**Metabolites reported in mouse hippocampus, negative-ion LC-MS, in an LPS depression model with Platycodon grandiflorum leaf extract**

Hippocampi were taken from male ICR mice that received saline, a single lipopolysaccharide (LPS) injection to induce inflammation-driven depressive-like behaviour, or LPS after a week of oral Platycodon grandiflorum leaf extract. The extract is rich in flavonoids, phenolics and triterpenoid saponins and is studied for anti-inflammatory and antioxidant effects. Tissue extracts were profiled by reverse-phase liquid chromatography-mass spectrometry in negative ion mode, and the names come from all groups together.

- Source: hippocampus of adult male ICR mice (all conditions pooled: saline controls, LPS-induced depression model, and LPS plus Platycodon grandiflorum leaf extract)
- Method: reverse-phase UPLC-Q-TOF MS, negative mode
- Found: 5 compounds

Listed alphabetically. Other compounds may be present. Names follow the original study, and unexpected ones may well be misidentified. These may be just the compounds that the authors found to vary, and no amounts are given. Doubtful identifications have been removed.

- Arachidonic acid
- Glutathione
- Glutathione disulfide
- LPC 18:1
- PC 16:0_18:1

Both reduced and oxidized glutathione were identified, alongside arachidonic acid and two choline glycerophospholipids. This is a short list of metabolites the study singled out, not a full inventory of the tissue.